## Ala-Gly

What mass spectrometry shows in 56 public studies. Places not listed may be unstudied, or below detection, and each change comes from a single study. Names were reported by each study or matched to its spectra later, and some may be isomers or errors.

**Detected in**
- feces (Mus musculus)  8 studies
- feces (Homo sapiens)  5 studies
- liver (Mus musculus)  4 studies
- blood serum (Mus musculus)  4 studies
- intestinal contents (Acrossocheilus fasciatus)  1 study
- whole body (Anopheles coluzzii with Plasmodium falciparum)  1 study
- liver (Aquarana catesbeiana)  1 study
- whole plant (Arabidopsis thaliana)  1 study
- fruiting body (Auricularia heimuer)  1 study
- blood plasma (Bos taurus)  1 study
- rumen fluid (Capra hircus)  1 study
- pistil (Clematis)  1 study
- hindgut (Cyprinus carpio)  1 study
- hindgut (Cyprinus carpio with Aeromonas hydrophila)  1 study
- intestinal contents (Cyprinus carpio)  1 study
- tuber (Dioscorea polystachya)  1 study
- cultured cells (Escherichia coli)  1 study
- root (Glycine max)  1 study
- vagina (Homo sapiens)  1 study
- breast milk (Homo sapiens)  1 study
- blood plasma (Homo sapiens)  1 study
- skin fibroblasts (Homo sapiens)  1 study
- cultured cells (Klebsiella pneumoniae)  1 study
- hemolymph (Macrobrachium rosenbergii)  1 study
- feces (Mus musculus with Rhizopus microsporus)  1 study
- BV-2 cells (Mus musculus)  1 study
- colon contents (Mus musculus)  1 study
- blood plasma (Mus musculus)  1 study
- brain (Mus musculus)  1 study
- cecal contents (Mus musculus)  1 study
- colon (Mus musculus)  1 study
- colonic contents (Mus musculus)  1 study
- gut contents (Mus musculus)  1 study
- stomach (Mus musculus)  1 study
- longissimus dorsi muscle (Ovis aries)  1 study
- liver (Rattus norvegicus)  1 study
- colon (Rattus norvegicus)  1 study
- blood serum (Rattus norvegicus)  1 study
- cultured cells (Staphylococcus aureus)  1 study
- cultured cells (Streptococcus pyogenes)  1 study
- cultured cells (Streptomyces clavuligerus)  1 study
- placenta (Sus scrofa)  1 study
- feces (Trachemys scripta elegans)  1 study
- cultured cells (Yarrowia lipolytica)  1 study

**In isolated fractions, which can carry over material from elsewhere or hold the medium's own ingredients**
- cell suspension culture, soluble fraction (Arabidopsis thaliana)  1 study
- duodenum, mucus (Camelus bactrianus)  1 study
- jejunum, mucus (Camelus bactrianus)  1 study
- ileum, mucus (Camelus bactrianus)  1 study
- cultured cells, culture medium (Lacticaseibacillus rhamnosus)  1 study
- cultured cells, culture medium (Marinobacter adhaerens)  1 study
- cultured cells, culture medium (Streptomyces sp. HU2014)  1 study

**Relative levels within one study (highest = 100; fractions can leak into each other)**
- Camelus bactrianus: duodenum mucus 100, ileum mucus 8, jejunum mucus 6

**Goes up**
- cells of Streptococcus pyogenes strain SP444 (M4) | pooled human serum vs RPMI 1640 medium | 2.6x (n=6)
- cells of Streptococcus pyogenes strain PS003 (M77) | pooled human serum vs RPMI 1640 medium | 1.7x (n=6)

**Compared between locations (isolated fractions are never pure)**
- Camelus bactrianus mucus | ileal vs duodenal Peyer's patches | 10x lower (n=6)
- Camelus bactrianus mucus | jejunal vs duodenal Peyer's patches | 12x lower (n=6)